Metabolites detected in mouse kidney by negative-mode reverse-phase LC-MS

Kidneys were collected from C57BL/6 mice in three groups: healthy controls, mice made hyperuricemic, and hyperuricemic mice given the butyrate-producing gut bacterium Roseburia intestinalis. The tissue was extracted with methanol/water and analysed by reverse-phase liquid chromatography with negative-mode electrospray and high-resolution mass spectrometry. This list names compounds identified across all kidneys together, without amounts. Unlike humans, mice carry a working uricase that converts uric acid to allantoin, so hyperuricemia has to be induced experimentally.

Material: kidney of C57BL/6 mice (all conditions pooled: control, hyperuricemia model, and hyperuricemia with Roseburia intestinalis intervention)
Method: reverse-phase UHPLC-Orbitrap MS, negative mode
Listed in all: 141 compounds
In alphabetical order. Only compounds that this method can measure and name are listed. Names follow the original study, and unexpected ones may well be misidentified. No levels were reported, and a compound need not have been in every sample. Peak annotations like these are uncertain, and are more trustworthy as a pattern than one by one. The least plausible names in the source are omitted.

12,13-DiHOME
14,15-DiHETrE
15-HETE
19,20-DiHDPA
2-Aminoadipic acid
2-Hydroxy-3-methylbutyric acid
2-Methylbutyrylglycine
2-Oxobutanoic acid
3-Hydroxybutyric acid
3-Methylcrotonylglycine
3-Methylhistidine
4-Hydroxyphenylacetic acid
6-Oxopiperidine-2-carboxylic acid
Acetylglycine
Adipic acid
ADP
Ala-Glu
Alanine
Allantoin
Arachidic acid
Arachidonic acid
Arginine
Asp-Lys
Asp-Thr
Azelaic acid
Cer 34:2;O2
Cholic acid
Citric acid
Cysteinesulfinic acid
Daidzein
Daidzein 4'-sulfate
Deoxyuridine
Dihomo-gamma-linolenic acid
Docosahexaenoic acid
Docosapentaenoic acid
FA 22:4
FAD
FMN
gamma-Glu-Gln
gamma-Glu-Gly
gamma-Glu-Leu
gamma-Glu-Tyr
Glu-Ala
Glu-Glu
Glu-Leu
Glu-Phe
Glu-Val
Glucose
Glutamic acid
Glyceric acid
Glycolic acid
GMP
Guanosine
Hippuric acid
Hypoxanthine
IMP
Indoxyl sulfate
Inosine
Inositol
Isobutyrylglycine
Isocitric acid
Isovalerylglycine
Ketoleucine
Leu-Glu
Leu-Ser
LPC 16:0
LPC 16:1
LPC 18:0
LPC 18:1
LPC 18:2
LPC 20:4
LPC 22:6
LPC O-16:0
LPC O-18:0
LPE 16:0
LPE 18:0
LPE 18:1
LPE 18:2
LPE 20:4
LPE 22:6
LPE O-16:1
LPE O-18:0
LPE O-18:1
LPG 16:0
LPG 18:1
LPI 16:0
LPI 18:1
LPS 18:0
LPS 18:1
LPS 22:6
Malic acid
Methylmalonic acid
N-Acetylalanine
N-Acetylaspartic acid
N-Acetylglutamic acid
N-Acetylneuraminic acid
N-Glycolylneuraminic acid
NAD+
NADP+
Ophthalmic acid
Orotic acid
p-Cresol sulfate
Pantothenic acid
PC 14:0_16:0
PC 16:0_16:1
PC 16:0_20:4
PC 16:0_22:6
PC 18:0_20:4
PC 18:1_20:4
PC 18:1_22:6
PC O-16:0/20:4
PC O-16:0/22:6
PE 18:0_22:6
PE 34:2
PE 36:3
PE 36:4
PE 38:5
PE 38:6
PE 40:7
PE P-16:0/20:4
Phenol sulfate
Phenylacetylglutamine
Phosphate
PI 16:0_22:6
PI 18:0_20:4
PS 16:0_20:4
PS 18:0_20:4
Pseudouridine
Riboflavin
S-Adenosylhomocysteine
Serine
Succinic acid
Threonine
Tryptophan
Tyrosine
UMP
Uric acid
Uridine
Xanthine
Xanthosine
Xanthurenic acid

Intermediates of purine breakdown are detected along the whole route from IMP and inosine through hypoxanthine, xanthine and uric acid to allantoin. Several compounds made by gut bacteria and then processed by the host are also present, including indoxyl sulfate, p-cresol sulfate, phenyl sulfate, hippuric acid and phenylacetylglutamine, which the kidney normally clears. Daidzein and its sulfate most likely come from soy in the chow.